## FA 16:3

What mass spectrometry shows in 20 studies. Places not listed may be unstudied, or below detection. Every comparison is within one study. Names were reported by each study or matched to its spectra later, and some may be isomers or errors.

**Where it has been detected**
  feces (Homo sapiens) [2 studies]
  breast milk (Homo sapiens) [2 studies]
  blood serum (Mus musculus) [2 studies]
  gastrocnemius muscle (Mus musculus) [2 studies]
  feces (Felis catus) [1 study]
  leaf (Ginkgo biloba) [1 study]
  skin (Homo sapiens) [1 study]
  pancreas (Homo sapiens) [1 study]
  cecal contents (Mus musculus) [1 study]
  blood plasma (Mus musculus) [1 study]
  epididymal white adipose tissue (Mus musculus) [1 study]
  skeletal muscle (Mus musculus) [1 study]
  visceral white adipose tissue (Mus musculus) [1 study]
  liver (Mus musculus) [1 study]
  feces (Mus musculus) [1 study]
  grain (Oryza sativa) [1 study]
  cecal content (Rattus norvegicus) [1 study]
  blood serum (Sus scrofa) [1 study]
  heart (Sus scrofa) [1 study]

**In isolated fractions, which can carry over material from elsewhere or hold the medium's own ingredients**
  leaf, nanovesicles (Eruca vesicaria subsp. sativa) [1 study]

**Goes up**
  calorie restriction (fasted overnight) vs ad libitum feeding (not fasted) [blood serum of 87-week-old female C57BL/6J mice]: 4.1-fold (n=8)
  calorie restriction in two meals (fasted overnight) vs ad libitum feeding (not fasted) [blood serum of 87-week-old female C57BL/6J mice]: 1.7-fold (n=8)
  4 h time-restricted feeding (fasted overnight) vs ad libitum feeding (not fasted) [blood serum of 87-week-old female C57BL/6J mice]: 2.2-fold (n=7)
  8 h time-restricted feeding (fasted overnight) vs ad libitum feeding (not fasted) [blood serum of 87-week-old female C57BL/6J mice]: 2.4-fold (n=7)
  alimentary small cell lymphoma vs healthy [feces of pet cats]: 5.4-fold (n=11)
  acute wound edge day 7 vs unwounded skin [skin biopsies from the lower leg of older human adults]: 2.6-fold (n=13)
  acute wound edge day 7 vs day 1 [skin biopsies from the lower leg of older human adults]: 2.6-fold (n=13)

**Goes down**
  postnatal day 56 vs postnatal day 21, vehicle-treated [liver of C57BL/6 mice]: 2.3-fold (n=6)
  PDAC tumor vs non-tumor pancreatic tissue [pancreatic tissue from patients with pancreatic ductal adenocarcinoma]: 3.4-fold (n=33)
  high-fat diet vs standard diet, wild type [skeletal muscle of adult male C57BL/6J mice]: 2.6-fold (n=5)
  high-fat diet vs standard diet, NQO1 transgenic [skeletal muscle of adult male C57BL/6J mice]: 1.6-fold (n=5)
  high-fat diet vs standard diet, wild type [visceral white adipose tissue of adult male C57BL/6J mice]: 2.1-fold (n=5)